## PC O-42:2

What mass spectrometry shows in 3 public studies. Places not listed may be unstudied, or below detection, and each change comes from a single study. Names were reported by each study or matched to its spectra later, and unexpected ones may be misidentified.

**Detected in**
* blood plasma (Homo sapiens) — 1 study
* blood plasma (Macaca fascicularis with Plasmodium knowlesi) — 1 study
* bone marrow plasma (Macaca fascicularis with Plasmodium knowlesi) — 1 study
* blood plasma (Rattus norvegicus) — 1 study